**Wheat spikelet metabolite profile four days after deoxynivalenol exposure (near-isogenic line C3)**

Deoxynivalenol, the most important trichothecene of Fusarium graminearum, stops protein synthesis in plant cells and aids fungal spread in the wheat ear. Ears of line C3 at flowering received 1 mg of the toxin or water on central florets. The treated section with rachis was harvested after 96 h for GC-MS of primary metabolites. The line is one of four near-isogenic lines differing in the resistance loci Fhb1 and Qfhs.ifa-5A.

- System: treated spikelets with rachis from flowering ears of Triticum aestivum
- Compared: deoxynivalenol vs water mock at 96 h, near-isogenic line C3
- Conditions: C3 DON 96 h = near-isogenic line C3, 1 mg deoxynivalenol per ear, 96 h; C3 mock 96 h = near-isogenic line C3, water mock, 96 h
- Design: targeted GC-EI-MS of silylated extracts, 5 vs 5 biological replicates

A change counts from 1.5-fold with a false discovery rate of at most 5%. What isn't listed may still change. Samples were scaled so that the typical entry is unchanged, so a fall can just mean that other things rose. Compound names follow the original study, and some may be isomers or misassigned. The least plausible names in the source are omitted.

Of 45 compounds compared, 10 were higher and 1 lower in “C3 DON 96 h” than in “C3 mock 96 h”.

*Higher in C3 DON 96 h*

| Metabolite | Fold | Replicates agreeing |
| --- | --- | --- |
| Tyrosine | 5× | 5/5 |
| Isoleucine | 3.5× | 5/5 |
| Lysine | 3.3× | 5/5 |
| Phenylalanine | 3.1× | 5/5 |
| Tryptophan | 2.9× | 5/5 |
| Putrescine | 2.5× | 5/5 |
| Cysteine | 2.3× | 4/4 |
| Valine | 2.1× | 5/5 |
| Quinic acid | 2.1× | 5/5 |
| Proline | 1.9× | 5/5 |

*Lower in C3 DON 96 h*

| Compound | Fold | Replicates agreeing |
| --- | --- | --- |
| Glutamine | 1.6× | 5/5 |

Tyrosine is about fivefold higher and tryptophan and phenylalanine about threefold, so all three aromatic amino acids accumulate. Quinic acid and putrescine also increase. Glutamine falls.